# SM 34:1;O2

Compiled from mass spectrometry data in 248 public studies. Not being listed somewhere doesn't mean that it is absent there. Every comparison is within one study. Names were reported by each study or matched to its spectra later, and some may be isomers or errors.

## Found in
• blood serum (Homo sapiens) [22 studies]
• blood plasma (Homo sapiens) [21 studies]
• blood serum (Mus musculus) [16 studies]
• liver (Mus musculus) [14 studies]
• feces (Mus musculus) [10 studies]
• feces (Homo sapiens) [9 studies]
• heart (Mus musculus) [6 studies]
• colon contents (Mus musculus) [5 studies]
• blood serum (Rattus norvegicus) [5 studies]
• cecal contents (Mus musculus) [4 studies]
• gastrocnemius muscle (Mus musculus) [4 studies]
• blood plasma (Mus musculus) [4 studies]
• brain (Mus musculus) [4 studies]
• blood serum (Bos taurus) [3 studies]
• urine (Homo sapiens) [3 studies]
• breast milk (Homo sapiens) [3 studies]
• milk (Bos taurus) [2 studies]
• liver (Eleutheronema tetradactylum) [2 studies]
• cecal contents (Gallus gallus) [2 studies]
• blood serum (Gallus gallus) [2 studies]
• HEK293 cells (Homo sapiens) [2 studies]
• Huh7 cells (Homo sapiens) [2 studies]
• MDA-MB-231 cells (Homo sapiens) [2 studies]
• A549 cells (Homo sapiens) [2 studies]
• tear fluid (Homo sapiens) [2 studies]
• intestinal contents (Larimichthys crocea) [2 studies]
• embryonic fibroblasts (Mus musculus) [2 studies]
• striatum (Mus musculus) [2 studies]
• colon (Mus musculus) [2 studies]
• skeletal muscle (Mus musculus) [2 studies]
• cerebral cortex (Mus musculus) [2 studies]
• quadriceps muscle (Mus musculus) [2 studies]
• longissimus dorsi muscle (Ovis aries) [2 studies]
• blood serum (Ovis aries) [2 studies]
• blood plasma (Rattus norvegicus) [2 studies]
• liver (Rattus norvegicus) [2 studies]
• cecal content (Rattus norvegicus) [2 studies]
• milk (Sus scrofa) [2 studies]
• wing (Bombyx mori) [1 study]
• milk (Bos grunniens) [1 study]
• mammary epithelial cells (Bos taurus) [1 study]
• milk (Bubalus bubalis) [1 study]
• young adult (Caenorhabditis elegans) [1 study]
• whole organism (Caenorhabditis elegans) [1 study]
• milk (Camelus bactrianus) [1 study]
• ovary (Canis lupus familiaris) [1 study]
• blood serum (Canis lupus familiaris) [1 study]
• lung (Canis lupus familiaris) [1 study]
• lung (Canis lupus familiaris with Toxocara canis) [1 study]
• semen (Capra hircus) [1 study]
• milk (Capra hircus) [1 study]
• blood serum (Capra hircus) [1 study]
• ovary (Capra hircus) [1 study]
• uterus (Capra hircus) [1 study]
• larva (Danio rerio) [1 study]
• kidney marrow (Danio rerio) [1 study]
• brain (Eleutheronema tetradactylum) [1 study]
• intestine (Eleutheronema tetradactylum) [1 study]
• milk (Equus asinus) [1 study]
• milk (Equus caballus) [1 study]
• feces (Felis catus) [1 study]
• blood plasma (Gallus gallus) [1 study]
• blood plasma (Gallus gallus with Mycoplasma synoviae) [1 study]
• seminal plasma (Gallus gallus) [1 study]
• peripheral blood mononuclear cells (Homo sapiens) [1 study]
• liver (Homo sapiens) [1 study]
• HL-60 cells (Homo sapiens) [1 study]
• T47D cells (Homo sapiens) [1 study]
• NCI-H28 cells (Homo sapiens) [1 study]
• nasal lavage fluid (Homo sapiens) [1 study]
• skeletal muscle (Homo sapiens) [1 study]
• heart left ventricle (Homo sapiens) [1 study]
• colostrum (Homo sapiens) [1 study]
• neuroblastoma PDX-derived organoid cells (Homo sapiens) [1 study]
• stomach (Homo sapiens) [1 study]
• AGS cells (Homo sapiens) [1 study]
• left atrial appendage (Homo sapiens) [1 study]
• synovial fluid (Homo sapiens) [1 study]
• seminal plasma (Homo sapiens) [1 study]
• platelets (Homo sapiens) [1 study]
• N/TERT-1 cells (Homo sapiens) [1 study]
• A549 cells (Homo sapiens with Alphainfluenzavirus influenzae) [1 study]
• glioma cells (Homo sapiens) [1 study]
• vitreous humor (Homo sapiens) [1 study]
• SH-SY5Y cells (Homo sapiens) [1 study]
• gastric cancer cell lines (Homo sapiens) [1 study]
• H1975 cells (Homo sapiens) [1 study]
• breast (Homo sapiens) [1 study]
• bronchial epithelial lining fluid (Homo sapiens) [1 study]
• sputum (Homo sapiens) [1 study]
• Ramos cells (Homo sapiens) [1 study]
• B cells (Homo sapiens) [1 study]
• B cells (Homo sapiens with Human gammaherpesvirus 4) [1 study]
• PC-3M cells (Homo sapiens) [1 study]
• skin (Homo sapiens) [1 study]
• patient-derived xenograft tumor (Homo sapiens with Mus musculus) [1 study]
• breast tumor (Homo sapiens) [1 study]
• meconium (Homo sapiens) [1 study]
• leukocytes (Homo sapiens) [1 study]
• semen (Homo sapiens) [1 study]
• MCF-7 cells (Homo sapiens) [1 study]
• milk (Homo sapiens) [1 study]
• esophageal squamous cell carcinoma cells (Homo sapiens) [1 study]
• glioblastoma xenograft (Homo sapiens with Mus musculus) [1 study]
• brain organoids (Homo sapiens) [1 study]
• regulatory T cells (Homo sapiens) [1 study]
• OVCAR-8 cells (Homo sapiens) [1 study]
• 786-O cells (Homo sapiens) [1 study]
• corpus callosum (Homo sapiens) [1 study]
• pancreas (Homo sapiens) [1 study]
• Panc 10.05 cells (Homo sapiens) [1 study]
• breast cancer cell lines (Homo sapiens) [1 study]
• monocyte-derived macrophages (Homo sapiens with Mycobacterium tuberculosis) [1 study]
• ISE6 cells (Ixodes scapularis) [1 study]
• ISE6 cells (Ixodes scapularis with Anaplasma phagocytophilum) [1 study]
• ISE6 cells (Ixodes scapularis with Borrelia burgdorferi) [1 study]
• ISE6 cells (Ixodes scapularis with Rickettsia buchneri) [1 study]
• bone marrow mesenchymal stromal cells (Mus musculus) [1 study]
• duodenal contents (Mus musculus) [1 study]
• jejunal contents (Mus musculus) [1 study]
• ileal contents (Mus musculus) [1 study]
• cancer-associated adipocytes (Mus musculus) [1 study]
• sperm (Mus musculus) [1 study]
• testis (Mus musculus) [1 study]
• feces (Mus musculus with Rhizopus microsporus) [1 study]
• BV-2 cells (Mus musculus) [1 study]
• tumor-associated macrophages (Mus musculus) [1 study]
• frontal lobe (Mus musculus) [1 study]
• 4T1 tumor (Mus musculus) [1 study]
• tear fluid (Mus musculus) [1 study]
• MSIE cells (Mus musculus) [1 study]
• left ventricle (Mus musculus) [1 study]
• colon contents (Mus musculus with Toxoplasma gondii) [1 study]
• lung (Mus musculus) [1 study]
• intestinal contents (Mus musculus) [1 study]
• intestinal contents (Mus musculus with Escherichia coli) [1 study]
• stomach (Mus musculus) [1 study]
• inner ear (Mus musculus) [1 study]
• lens fiber cells (Mus musculus) [1 study]
• epididymal white adipose tissue (Mus musculus) [1 study]
• visceral white adipose tissue (Mus musculus) [1 study]
• embryonic stem cells (Mus musculus) [1 study]
• prostate (Mus musculus) [1 study]
• placenta (Mus musculus) [1 study]
• fetal serum (Mus musculus) [1 study]
• brown adipose tissue (Mus musculus) [1 study]
• RAW264.7 cells (Mus musculus) [1 study]
• macrophages (Mus musculus) [1 study]
• colon contents (Mus musculus with Trichinella spiralis) [1 study]
• alveolar macrophages (Mus musculus) [1 study]
• rumen fluid (Ovis aries) [1 study]
• skeletal muscle satellite cells (Ovis aries) [1 study]
• milk (Ovis aries) [1 study]
• colon (Rattus norvegicus) [1 study]
• feces (Rattus norvegicus) [1 study]
• INS-1 cells (Rattus norvegicus) [1 study]
• intestine (Seriola dumerili) [1 study]
• blood serum (Sus scrofa) [1 study]
• oocytes (Sus scrofa) [1 study]
• blood plasma (Sus scrofa) [1 study]
• endometrium (Sus scrofa) [1 study]
• placenta (Sus scrofa) [1 study]
• heart (Sus scrofa) [1 study]
• supragingival dental plaque (microbial community with Homo sapiens) [1 study]

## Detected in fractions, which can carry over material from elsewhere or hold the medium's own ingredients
• retina, photoreceptor outer segments (Danio rerio) [1 study]
• glioblastoma stem cells, culture medium (Homo sapiens) [1 study]
• glioblastoma stem cells, culture medium (Homo sapiens with Rattus norvegicus) [1 study]
• blood plasma, very-low-density lipoproteins (Homo sapiens) [1 study]
• BV-2 cells, culture medium (Mus musculus) [1 study]
• brain organoids, culture medium (Rattus norvegicus) [1 study]

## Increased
• blood serum of 24-week-old FVB mice | high-fat diet vs control diet, both Hi-MYC | 1.5× (n=6)
• colon contents of male C57BL/6 mice | Trichinella spiralis infection (8 dpi) vs uninfected | 3.4× (n=6)
• feces of male C57BL/6 mice | doxorubicin (5 mg/kg weekly, 5 weeks) vs saline | 2.1× (n=8)
• feces of pet cats | alimentary small cell lymphoma vs healthy | 3.4× (n=11)
• liver of male ICR mice | tetracycline vs saline | 1.5× (n=7)